**Free volatile compounds across berry development in irrigated and water-deficit Tocai Friulano grapevines**

Berries of the white wine grape Tocai Friulano were sampled six times between 27 and 93 days after flowering, which covers growth before ripening, the onset of ripening (veraison) and harvest. The vines came from field plots that were either irrigated to avoid stress or left unirrigated during an unusually dry season. Because the drought was so severe, the unirrigated vines received a few rescue irrigations at around 67 to 76 days. Free volatiles were measured by headspace solid-phase microextraction and GC-MS.

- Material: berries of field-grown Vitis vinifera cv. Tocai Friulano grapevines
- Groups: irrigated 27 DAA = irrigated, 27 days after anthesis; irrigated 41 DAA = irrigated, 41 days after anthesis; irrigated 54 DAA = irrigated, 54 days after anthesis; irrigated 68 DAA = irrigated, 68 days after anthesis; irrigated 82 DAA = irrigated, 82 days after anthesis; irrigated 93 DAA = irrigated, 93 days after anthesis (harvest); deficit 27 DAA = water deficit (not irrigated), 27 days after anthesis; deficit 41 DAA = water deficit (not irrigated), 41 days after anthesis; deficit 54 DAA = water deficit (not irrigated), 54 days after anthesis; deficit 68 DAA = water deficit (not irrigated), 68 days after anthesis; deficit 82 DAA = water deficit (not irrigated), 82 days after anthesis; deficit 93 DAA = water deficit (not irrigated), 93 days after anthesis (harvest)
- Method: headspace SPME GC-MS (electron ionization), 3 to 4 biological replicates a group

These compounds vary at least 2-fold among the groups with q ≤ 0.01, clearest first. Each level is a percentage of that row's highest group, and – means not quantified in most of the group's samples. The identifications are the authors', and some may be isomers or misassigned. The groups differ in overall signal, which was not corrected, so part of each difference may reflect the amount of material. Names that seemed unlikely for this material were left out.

metabolite,irrigated 27 DAA,irrigated 41 DAA,irrigated 54 DAA,irrigated 68 DAA,irrigated 82 DAA,irrigated 93 DAA,deficit 27 DAA,deficit 41 DAA,deficit 54 DAA,deficit 68 DAA,deficit 82 DAA,deficit 93 DAA
3-Hexenyl acetate,39,83,8,8,<1,1,31,100,5,5,<1,<1
3-Hexen-1-ol,80,87,48,54,6,1,68,100,59,10,3,<1
Linalool,10,4,3,4,10,16,8,6,3,9,70,100
2-Hexen-1-ol,6,12,16,100,45,22,8,18,25,61,43,17
Citronellol,100,22,26,12,5,7,46,25,29,10,4,9
Damascenone,100,60,70,39,9,4,79,87,70,32,9,15
Hexanol,40,54,37,100,23,12,48,83,31,48,26,12
alpha-Terpineol,11,8,4,7,10,15,9,9,5,6,68,100
beta-Ionone,100,34,32,24,15,18,33,25,35,23,16,19
Nonanal,27,27,30,39,24,30,22,37,21,38,44,100
Heptanal,36,31,36,37,41,34,24,43,30,38,59,100
Nerol,98,29,25,21,28,47,47,41,24,20,58,100
beta-Cyclocitral,100,45,48,38,26,24,44,44,47,37,31,32
1-Octen-3-ol,50,42,36,65,51,53,30,66,33,74,52,100
Heptanol,80,49,70,60,47,33,66,67,55,36,50,100
Hotrienol,86,92,35,29,12,8,60,100,51,21,40,38
1-Octen-3-one,38,30,36,36,47,45,32,58,28,49,53,100
2-Hexenal,56,46,45,100,77,51,37,65,64,85,74,74
Caproic acid,97,64,59,68,57,35,57,100,84,58,59,45
beta-Ionone epoxide,82,35,32,80,77,67,42,38,60,82,100,73
2-Nonenal,71,65,42,58,51,64,44,84,41,61,56,100

Monoterpenes such as linalool and alpha-terpineol stay low through most of development and climb sharply in the last two samplings of the unirrigated vines. In the irrigated vines they rise much less over the same period. Green-leaf volatiles such as 3-hexenyl acetate and 3-hexen-1-ol peak early and fall away with ripening, while beta-ionone, beta-cyclocitral, citronellol and damascenone are highest in the youngest irrigated berries.